# Small-molecule composition of fasting plasma from Swedish adults aged 50 to 64 (1 to 209 of 836)

Blood was drawn after an overnight fast from participants of a population-based Swedish cohort and EDTA plasma was stored frozen before untargeted metabolomic profiling. Methanol extracts were analysed on several reverse-phase and HILIC UPLC-MS/MS methods against a library of authenticated standards. The study's aim was to relate circulating metabolites to the species composition of each participant's gut microbiota.

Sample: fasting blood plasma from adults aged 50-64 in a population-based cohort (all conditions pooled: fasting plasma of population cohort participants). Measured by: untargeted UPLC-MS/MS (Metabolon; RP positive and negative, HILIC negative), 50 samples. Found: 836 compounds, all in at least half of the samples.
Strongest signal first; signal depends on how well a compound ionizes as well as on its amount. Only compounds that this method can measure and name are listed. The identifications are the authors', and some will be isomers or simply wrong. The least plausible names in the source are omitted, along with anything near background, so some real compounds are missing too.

1. Oleic acid or Vaccenic acid
2. Palmitic acid
3. Stearic acid
4. Linoleic acid
5. Proline
6. Glutamine
7. Glucose
8. Palmitoleic acid
9. Alanine
10. Citric acid
11. Leucine
12. PC 16:0_18:2
13. PC 16:0_18:1
14. PC 18:0_18:2 (tentative)
15. Creatinine
16. Isoleucine
17. SM 18:1;O2/24:1 or SM 18:2;O2/24:0 (tentative)
18. Myristic acid
19. Lysine
20. Betaine
21. Phenylalanine
22. PC 16:0_20:4
23. FA 18:3
24. Lactic acid
25. Urea
26. LPC 16:0
27. SM 34:1;O2
28. Arginine
29. PC 18:0_20:4
30. p-Cresol sulfate
31. Tryptophan
32. PC 16:0_20:3 (tentative)
33. Threonine
34. SM 18:1;O2/22:0 (tentative)
35. PC 16:0_22:6
36. Uric acid
37. Creatine
38. Cholesterol
39. PC 18:0_18:1
40. CAR 2:0
41. Ornithine
42. SM 42:3;O2 (tentative)
43. Phosphate
44. alpha-Tocopherol
45. Serine
46. Choline
47. Tyrosine
48. SM 18:1;O2/22:1 or SM 18:2;O2/22:0 or SM 16:1;O2/24:1 (tentative)
49. Threonic acid
50. Docosahexaenoic acid
51. SM 18:1;O2/24:0
52. Arachidonic acid
53. LPC 18:0
54. Methionine
55. FA 20:1
56. Citrulline
57. SM 41:2;O2 (tentative)
58. 2-Hydroxybutyric acid or 2-Hydroxyisobutyric acid
59. Glutamic acid
60. LPC 18:2
61. SM 38:1;O2 (tentative)
62. SM 18:1;O2/23:0 (tentative)
63. Asparagine
64. Erythronic acid (tentative)
65. Stachydrine
66. LPC 18:1
67. 1,5-Anhydroglucitol
68. 2-Aminobutyric acid
69. Pentadecanoic acid
70. Heptadecanoic acid
71. Valine
72. Pyruvic acid
73. Glycine
74. PC 18:0_22:6
75. SM 18:2;O2/16:0 or SM 18:1;O2/16:1 (tentative)
76. Hippuric acid
77. Glyceric acid
78. Histidine
79. PC 18:2_18:2
80. Sulfate (tentative)
81. FA 17:1
82. SM 18:1;O2/14:0 or SM 16:1;O2/16:0 (tentative)
83. 3-Hydroxybutyric acid
84. SM 39:1;O2 (tentative)
85. Ketoleucine
86. Pyroglutamic acid
87. FA 14:1
88. Lauric acid
89. SM 18:1;O2/18:0
90. FA 20:3
91. FA 22:5
92. FA 20:2
93. Indoxyl sulfate
94. Phenol sulfate
95. 2-Oxoglutaric acid
96. CMPF
97. Bilirubin
98. SM 33:1;O2 (tentative)
99. 2-Hydroxypalmitic acid
100. Aconitic acid
101. trans-4-Hydroxyproline
102. Taurine
103. 3-Methyl-2-oxovaleric acid
104. PC 18:2_20:4 (tentative) — seen in 47 of 50
105. SM 18:0;O2/16:0 (tentative)
106. N6-Methyllysine
107. FA 19:1
108. Dehydroepiandrosterone sulfate
109. PC 16:0_16:1 (tentative)
110. Trigonelline
111. 5-Aminovaleric acid betaine
112. Quinic acid
113. PE P-18:0/20:4 (tentative)
114. EPA
115. Uridine
116. 2,3-Dihydroxybutyric acid
117. Arachidic acid
118. PC P-16:0/18:2 (tentative)
119. Phenylacetylglutamine
120. Succinic acid — seen in 49 of 50
121. SM 18:1;O2/18:1 or SM 18:2;O2/18:0
122. Iminodiacetic acid
123. Catechol sulfate
124. PC 16:0_16:0
125. Dimethylglycine
126. PE 18:0_20:4
127. gamma-Glu-Gln
128. LPC 20:4 (tentative)
129. FA 22:4
130. SM 35:1;O2
131. ADMA or SDMA
132. Androstenediol disulfate
133. Glycerophosphocholine
134. LPC 16:0 (tentative)
135. PE 18:0_18:2 (tentative)
136. N,N,N-Trimethyl-alanylproline betaine
137. Pipecolic acid
138. Hydroxy-CMPF (tentative)
139. Malic acid
140. Trimethylamine N-oxide
141. Deoxycarnitine
142. SM 37:1;O2 (tentative)
143. 3-Hydroxyisobutyric acid
144. PI 18:0_20:4
145. PC P-16:0/18:1 (tentative)
146. Caffeine
147. Theobromine
148. Indolelactic acid
149. Carnitine
150. SM 38:2;O2 (tentative)
151. PC 18:1_22:6 (tentative)
152. gamma-Tocopherol or beta-Tocopherol
153. 3-Methyl-2-oxobutanoic acid
154. FA 22:1
155. PE P-18:0/18:2 (tentative)
156. Oxalic acid
157. Pseudouridine
158. Theophylline
159. Capric acid
160. PC 16:0_18:0
161. 4-Hydroxyphenyllactic acid
162. CAR 3:0
163. CAR 10:0
164. N-Methylproline
165. Androsterone sulfate
166. PC P-16:0/20:4 (tentative)
167. SM 18:2;O2/23:1 (tentative)
168. LPC 16:1 (tentative)
169. 4-Methylcatechol sulfate
170. N6,N6-Dimethyllysine
171. N-Acetylalanine
172. Hypoxanthine
173. cis-3,4-Methyleneheptanoylcarnitine
174. Retinol
175. SM 36:0;O2 (tentative)
176. 2-Hydroxy-3-methylbutyric acid
177. Homoarginine
178. PE P-16:0/20:4 (tentative)
179. N6,N6,N6-Trimethyllysine
180. MG 18:1
181. Pantothenic acid
182. PC P-16:0/16:0 (tentative)
183. Sarcosine
184. CAR 18:1
185. Kynurenine
186. 2-Hydroxystearic acid
187. FA 11:1
188. Gluconic acid
189. Piperine
190. 3-Aminoisobutyric acid
191. SM 39:2;O2 (tentative)
192. Ethylmalonic acid
193. LacCer 18:1;O2/16:0
194. CAR 8:0
195. Mannose
196. 2-O-Methylascorbic acid
197. N1-Methyl-2-pyridone-5-carboxamide
198. MG 16:0
199. Hypaphorine — seen in 49 of 50
200. 4-Vinylphenol sulfate
201. N,N-Dimethylalanine — seen in 48 of 50
202. SM 18:2;O2/24:2 (tentative)
203. Cystine
204. N-Acetylserine
205. myo-Inositol
206. HexCer 18:1;O2/16:0
207. Allantoin
208. FA 16:2
209. Nonadecanoic acid

Long-chain free fatty acids, chiefly oleic, palmitic, stearic and linoleic acid, dominate the top of the list, followed by amino acids, glucose, citrate and membrane phospholipids. The uremic toxin p-cresol sulfate, produced by gut bacteria from tyrosine and sulfated by the host, ranks among the more intense compounds, and coffee-related compounds such as caffeine, theobromine and quinic acid are detected.